## Hydantoin-5-propionic acid

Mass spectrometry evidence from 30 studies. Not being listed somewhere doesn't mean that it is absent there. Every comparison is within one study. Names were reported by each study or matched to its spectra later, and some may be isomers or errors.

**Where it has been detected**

* blood plasma (Homo sapiens) | 13 studies
* blood serum (Homo sapiens) | 4 studies
* blood serum (Mus musculus) | 4 studies
* urine (Homo sapiens) | 3 studies
* feces (Homo sapiens) | 3 studies
* blood plasma (Mus musculus) | 2 studies
* meconium (Homo sapiens) | 1 study
* Panc 10.05 cells (Homo sapiens) | 1 study
* intestinal contents (Mus musculus) | 1 study
* liver (Mus musculus) | 1 study
* urine (Rattus norvegicus) | 1 study
* blood serum (Sus scrofa) | 1 study

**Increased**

* acute GVHD onset vs no GVHD (day 90), allogeneic stem cell transplant recipients, in human EDTA blood plasma from adults in HLA-identical sibling stem cell transplant pairs: 1.9-fold (n=26)
* transplant recipients at acute GVHD onset vs healthy sibling donors, in human EDTA blood plasma from adults in HLA-identical sibling stem cell transplant pairs: 2.6-fold (n=26)
* primary tolerant transplant recipients vs their healthy sibling donors, in blood plasma of adults: 1.8-fold (n=18)
* high-fat diet vs standard diet, wild type, in blood serum of adult male C57BL/6J mice: 1.6-fold (n=4)

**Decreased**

* metformin vs vehicle, day 14 of experimental autoimmune myocarditis, in blood plasma of male BALB/c mice with experimental autoimmune myocarditis: 2.1-fold (n=6)